# Metabolites in stool of early preterm human infants (positive-mode HILIC LC-MS)

These are stool samples from infants born between 28 weeks and 31 weeks 6 days of gestation, most collected within a day of birth, when stools are typically still meconium. Extracts in cold methanol, acetonitrile and water were analysed by untargeted hydrophilic interaction chromatography coupled to mass spectrometry in positive ion mode. The study as a whole related gut microbes and metabolites to gestational age and to later bronchopulmonary dysplasia.

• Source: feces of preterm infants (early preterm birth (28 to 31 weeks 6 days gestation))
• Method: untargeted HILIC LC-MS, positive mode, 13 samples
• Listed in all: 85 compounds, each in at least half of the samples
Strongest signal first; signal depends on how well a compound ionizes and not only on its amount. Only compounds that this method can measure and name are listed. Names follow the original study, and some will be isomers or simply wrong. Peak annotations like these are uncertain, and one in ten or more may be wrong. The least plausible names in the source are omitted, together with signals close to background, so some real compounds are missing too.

Choline; Creatine; LPC 16:0; N-Acetyllactosamine; N-Acetylgalactosamine; LPC 18:0; Carnitine; Arginine; Creatinine; Phenylalanine.
CAR 2:0; Isoleucine; Leu-Pro; N6,N6,N6-Trimethyllysine; Betaine; Pipecolic acid; LPC 18:1; CAR 16:0; Glutarylcarnitine; Glycerophosphocholine.
N-Acetylcadaverine; 5-Aminopentanoic acid; Stearoyl ethanolamide; CAR 18:1; Isobutyrylcarnitine; PC 18:0_20:4; CAR 18:0; LNFP III; CAR 10:0; Palmitoylethanolamide.
Leu-Leu; Pro-Hyp; Pro-Val; Cholesterol; Glycocholic acid; Ile-Pro; Lys-Pro; LPC 15:0; PC 18:1_18:1; LPC 17:0.
Cystine; Phenethylamine; Leu-Val; CAR 14:0; Butyric acid; PC 18:0_18:1; Phe-Pro; CAR 8:0; Pro-Pro; CAR 12:0.
PC 14:0_16:0; Pro-Ala; LPC 14:0; PC 16:0_22:6; Methionine sulfoxide; N-Acetylputrescine; Val-Pro; 4-Pyridoxic acid; His-Leu; Pro-Thr.
Pro-Glu; N1-Methyl-2-pyridone-5-carboxamide; Hypoxanthine; Guanine; Lactose; His-Pro; 1-Methyladenosine; Thr-Pro; Muramic acid; Ala-Val.
Val-Phe; Lewis B; N2,N2-Dimethylguanosine; N6-Acetyllysine; Adenosine; Deoxyinosine; Val-Thr; Urocanic acid; Taurochenodeoxycholic acid or Tauroursodeoxycholic acid; Asparagine.
Lys-Ala; Ile-Thr; Phe-Glu; Trimethylamine N-oxide; PE 16:0_18:1.

Choline, creatine and lysophosphatidylcholines such as LPC 16:0 and LPC 18:0 sit near the top, together with a broad series of acylcarnitines from acetylcarnitine to long-chain species. Amino sugars and oligosaccharides (N-acetyllactosamine, N-acetylgalactosamine, LNFP III) and many proline-containing dipeptides are also detected. Some infants may have contributed a stool taken about four weeks after birth rather than on the first day.